## Amino acids and biogenic amines in plasma of macaques during Plasmodium knowlesi infection

Venous plasma was taken from macaques, mostly long-tailed macaques (Macaca fascicularis), at several time points after intravenous inoculation with Plasmodium knowlesi sporozoites and at necropsy. The series includes a first inoculation that produced no blood-stage parasites and a second, successful one. Amino acids and biogenic amines were quantified against calibration standards by liquid chromatography tandem mass spectrometry using a targeted kit.

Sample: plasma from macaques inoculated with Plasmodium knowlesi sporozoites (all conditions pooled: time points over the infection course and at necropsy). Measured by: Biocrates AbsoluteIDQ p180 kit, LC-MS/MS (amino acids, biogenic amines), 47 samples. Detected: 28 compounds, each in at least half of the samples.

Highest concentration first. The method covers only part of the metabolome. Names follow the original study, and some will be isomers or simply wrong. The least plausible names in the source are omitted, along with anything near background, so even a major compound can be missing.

1. Glutamine
2. Proline
3. Alanine
4. Valine
5. Lysine
6. Leucine
7. Glutamic acid
8. Taurine — detected in 45 of 47
9. Serine
10. Histidine
11. Threonine
12. Arginine
13. Isoleucine
14. Creatinine
15. Phenylalanine
16. Tryptophan
17. Ornithine
18. Tyrosine
19. Asparagine
20. Citrulline
21. trans-4-Hydroxyproline
22. Carnosine
23. 2-Aminoadipic acid
24. Kynurenine
25. ADMA
26. Spermine — detected in 44 of 47
27. Methionine sulfoxide
28. DOPA — detected in 35 of 47

Glutamine is the most abundant amino acid, followed by proline, alanine and valine. Creatinine and taurine are also prominent.